== Metabolite levels in Lemna paucicostata cultures with coronatine added at different growth stages ==

Coronatine is a toxin of the bacterium Pseudomonas syringae that mimics the active jasmonate hormone jasmonoyl-isoleucine, switching on jasmonate signalling and the defence and secondary metabolism it controls; it is used as an elicitor to boost production of plant compounds. Duckweed (Lemna paucicostata) whole plants in liquid culture received 1 µM coronatine at inoculation (day 0), in mid-exponential growth (day 23) or in early stationary phase (day 28), and were harvested on day 27 or day 32 alongside untreated controls. Extracts were profiled by gas chromatography-mass spectrometry.

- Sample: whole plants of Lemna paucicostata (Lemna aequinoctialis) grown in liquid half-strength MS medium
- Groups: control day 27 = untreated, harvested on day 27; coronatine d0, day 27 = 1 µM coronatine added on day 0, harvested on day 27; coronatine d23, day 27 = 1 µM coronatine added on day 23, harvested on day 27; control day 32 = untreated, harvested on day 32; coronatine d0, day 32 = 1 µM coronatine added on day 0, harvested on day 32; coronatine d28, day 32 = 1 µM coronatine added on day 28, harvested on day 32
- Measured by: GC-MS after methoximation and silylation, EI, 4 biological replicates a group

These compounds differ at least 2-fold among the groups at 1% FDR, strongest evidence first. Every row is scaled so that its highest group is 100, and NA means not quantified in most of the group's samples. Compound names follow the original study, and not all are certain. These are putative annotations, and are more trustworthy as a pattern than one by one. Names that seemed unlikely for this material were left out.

Threonic acid 1,4-lactone: control day 27 = 23, coronatine d0, day 27 = 49, coronatine d23, day 27 = 41, control day 32 = 36, coronatine d0, day 32 = 100, coronatine d28, day 32 = 47; MG 16:0: control day 27 = 100, coronatine d0, day 27 = 44, coronatine d23, day 27 = 63, control day 32 = 99, coronatine d0, day 32 = 36, coronatine d28, day 32 = 73; myo-Inositol: control day 27 = 41, coronatine d0, day 27 = 100, coronatine d23, day 27 = 100, control day 32 = 26, coronatine d0, day 32 = 82, coronatine d28, day 32 = 45; Malic acid: control day 27 = 75, coronatine d0, day 27 = 87, coronatine d23, day 27 = 100, control day 32 = 49, coronatine d0, day 32 = 65, coronatine d28, day 32 = 30; Isoleucine: control day 27 = 57, coronatine d0, day 27 = 100, coronatine d23, day 27 = 85, control day 32 = 42, coronatine d0, day 32 = 94, coronatine d28, day 32 = 31; Pyroglutamic acid: control day 27 = 100, coronatine d0, day 27 = 60, coronatine d23, day 27 = 69, control day 32 = 88, coronatine d0, day 32 = 42, coronatine d28, day 32 = 41; Caffeic acid: control day 27 = 49, coronatine d0, day 27 = 100, coronatine d23, day 27 = 54, control day 32 = 42, coronatine d0, day 32 = 99, coronatine d28, day 32 = 28; Lysine: control day 27 = 39, coronatine d0, day 27 = 75, coronatine d23, day 27 = 51, control day 32 = 43, coronatine d0, day 32 = 100, coronatine d28, day 32 = 47; Stigmasterol: control day 27 = 83, coronatine d0, day 27 = 41, coronatine d23, day 27 = 82, control day 32 = 100, coronatine d0, day 32 = 74, coronatine d28, day 32 = 95; Maltose: control day 27 = 94, coronatine d0, day 27 = 65, coronatine d23, day 27 = 100, control day 32 = 41, coronatine d0, day 32 = 62, coronatine d28, day 32 = 49; Inositol 1-phosphate: control day 27 = 100, coronatine d0, day 27 = 83, coronatine d23, day 27 = 68, control day 32 = 86, coronatine d0, day 32 = 76, coronatine d28, day 32 = 44; Glycine: control day 27 = 87, coronatine d0, day 27 = 46, coronatine d23, day 27 = 72, control day 32 = 100, coronatine d0, day 32 = 60, coronatine d28, day 32 = 42.

Caffeic acid is highest in both groups treated from day 0 and lower in the untreated cultures and those treated on day 23 or day 28, and myo-inositol peaks in the day-27 groups treated on day 0 or day 23. The late treatment on day 28 leaves most compounds closer to the untreated levels than earlier treatments do.